# Lactose

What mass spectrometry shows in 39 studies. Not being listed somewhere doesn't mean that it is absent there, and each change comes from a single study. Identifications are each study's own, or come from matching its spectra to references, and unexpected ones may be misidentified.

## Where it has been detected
feces (Homo sapiens) [11 studies]
urine (Homo sapiens) [5 studies]
cecal contents (Mus musculus) [4 studies]
milk (Bos taurus) [3 studies]
blood plasma (Homo sapiens) [2 studies]
blood serum (Homo sapiens) [2 studies]
breast milk (Homo sapiens) [2 studies]
milk (Ailuropoda melanoleuca) [1 study]
milk (Bos grunniens) [1 study]
feces (Bos taurus) [1 study]
urine (Bos taurus) [1 study]
milk (Bubalus bubalis) [1 study]
milk (Camelus bactrianus) [1 study]
milk (Capra hircus) [1 study]
milk (Equus asinus) [1 study]
blood plasma (Equus caballus) [1 study]
milk (Equus caballus) [1 study]
colostrum (Homo sapiens) [1 study]
nasal lavage fluid (Homo sapiens) [1 study]
oropharynx (Homo sapiens) [1 study]
milk (Homo sapiens) [1 study]
feces (Mus musculus) [1 study]
milk (Ovis aries) [1 study]
liver (Sus scrofa) [1 study]
milk (Sus scrofa) [1 study]

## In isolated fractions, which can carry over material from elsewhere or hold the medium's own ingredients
feces, supernatant (Mus musculus) [1 study]

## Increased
day of calving vs 21 days prepartum — blood plasma of multiparous Holstein dairy cows — 14-fold (n=22)